# Rhizosphere soil metabolites of Cornus wilsoniana plantations under severe versus mild karst rocky desertification

Rocky desertification is a form of land degradation on karst in which soil erodes and bedrock is exposed. Sites in western Hunan, China, were graded as severe or mild by rock exposure, vegetation cover and soil thickness. Rhizosphere soil was taken from Cornus wilsoniana, an oil-producing dogwood tree planted for restoration. In each plot, soil from three trees was pooled and extracted with methanol for untargeted LC-MS.

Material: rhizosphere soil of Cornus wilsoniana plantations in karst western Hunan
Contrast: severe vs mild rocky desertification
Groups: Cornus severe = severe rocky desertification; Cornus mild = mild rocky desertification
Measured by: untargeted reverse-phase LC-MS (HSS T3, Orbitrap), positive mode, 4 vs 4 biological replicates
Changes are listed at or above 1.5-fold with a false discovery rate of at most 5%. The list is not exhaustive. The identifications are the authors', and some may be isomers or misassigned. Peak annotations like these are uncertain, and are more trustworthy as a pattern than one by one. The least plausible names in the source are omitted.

Of 15 compounds compared, 2 were higher and none lower in “Cornus severe” than in “Cornus mild”.

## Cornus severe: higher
Adenine [3x, 4/4 agree]
Nicotinamide [2.2x, 4/4 agree]

Adenine and nicotinamide are both higher in rhizosphere soil from the severely desertified sites. Because the sites differ in many respects, such as soil depth and plant cover, the comparison reflects site conditions as a whole. These compounds could come from roots, microbes or decaying plant material.